ASG 29:1;O;Hex;FA 18:2

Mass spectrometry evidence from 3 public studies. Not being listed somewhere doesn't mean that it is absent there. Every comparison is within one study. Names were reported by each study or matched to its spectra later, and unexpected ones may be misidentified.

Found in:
  root (Arabidopsis thaliana) — 2 studies
  shoot (Arabidopsis thaliana) — 1 study
  seed (Arabidopsis thaliana) — 1 study

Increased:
  shoots of 14-day-old Arabidopsis thaliana seedlings grown in vitro; ire1a ire1b double mutant vs wild type, both on 30 ng/ml tunicamycin: 1.5× (n=6)